**Targeted lipids and acylcarnitines in liver of high-fat-diet-fed Sprague Dawley rats given vehicle**

Sprague Dawley rats were fed a 60 kcal% fat diet for two weeks, then dosed orally with vehicle for two more weeks while staying on the diet. They were the control arm for OPC-163493, a mitochondrial uncoupler that concentrates in liver and kidney and makes mitochondria burn more fuel for each unit of ATP they make. A piece of the left lateral liver lobe was extracted and measured with a targeted kit. The kit quantifies phosphatidylcholines, lysophosphatidylcholines, sphingomyelins, ceramides, di- and triacylglycerols, cholesteryl esters and acylcarnitines by flow-injection mass spectrometry.

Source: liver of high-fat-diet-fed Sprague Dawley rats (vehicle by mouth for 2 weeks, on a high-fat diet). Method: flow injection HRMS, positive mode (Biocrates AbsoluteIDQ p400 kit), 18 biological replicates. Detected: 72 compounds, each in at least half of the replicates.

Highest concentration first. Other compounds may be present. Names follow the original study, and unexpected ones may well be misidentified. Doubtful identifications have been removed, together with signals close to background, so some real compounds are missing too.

| rank | name |
| --- | --- |
| 1 | PC 38:4 |
| 2 | PC 36:4 |
| 3 | PC 34:2 |
| 4 | PC 38:6 |
| 5 | PC 34:1 |
| 6 | PC 40:6 |
| 7 | PC 36:2 |
| 8 | SM 34:1 |
| 9 | PC 38:5 |
| 10 | TG 52:3 |
| 11 | LPC 18:0 |
| 12 | TG 52:4 |
| 13 | SM 36:1 |
| 14 | PC 32:0 |
| 15 | Carnitine |
| 16 | DG 36:3 |
| 17 | TG 52:2 |
| 18 | SM 42:1 |
| 19 | TG 54:5 |
| 20 | DG 36:4 |
| 21 | TG 54:4 |
| 22 | DG 34:1 |
| 23 | SM 42:2 |
| 24 | CE 18:2 |
| 25 | LPC 20:4 |
| 26 | CE 20:4 |
| 27 | LPC 16:0 |
| 28 | TG 54:6 |
| 29 | PC 34:3 |
| 30 | DG 36:2 |
| 31 | TG 54:3 |
| 32 | CE 18:1 |
| 33 | SM 40:1 |
| 34 | PC 32:1 |
| 35 | TG 56:7 |
| 36 | TG 56:6 |
| 37 | TG 50:1 |
| 38 | TG 56:8 |
| 39 | TG 52:5 |
| 40 | LPC 18:1 |
| 41 | SM 38:1 |
| 42 | CAR 2:0 |
| 43 | TG 50:2 |
| 44 | LPC 18:2 |
| 45 | PC 32:2 |
| 46 | PC 36:5 |
| 47 | PC O-34:1 |
| 48 | LPC 22:6 |
| 49 | TG 50:3 |
| 50 | SM 40:2 |
| 51 | Cer 42:1 |
| 52 | Cer 42:2 |
| 53 | CE 16:0 |
| 54 | DG 32:1 |
| 55 | Cer 34:1 |
| 56 | PC 30:0 |
| 57 | CE 18:3 |
| 58 | CE 16:1 |
| 59 | CAR 4:0;OH |
| 60 | CAR 3:0 |
| 61 | CAR 18:1 |
| 62 | CAR 16:0 |
| 63 | CAR 18:2 |
| 64 | Cer 40:1 |
| 65 | CAR 18:0 |
| 66 | CAR 4:0 |
| 67 | CAR 5:0 |
| 68 | CAR 14:0 |
| 69 | CAR 16:1 |
| 70 | CAR 14:1 |
| 71 | CAR 6:0 |
| 72 | CAR 10:0 |

Phosphatidylcholines lead the list, and two carrying polyunsaturated chains rank highest: PC 38:4 and PC 36:4, which likely hold arachidonate, followed by PC 34:2 and PC 38:6. Free carnitine and acetylcarnitine sit well above the long-chain acylcarnitines such as CAR 16:0 and CAR 18:0.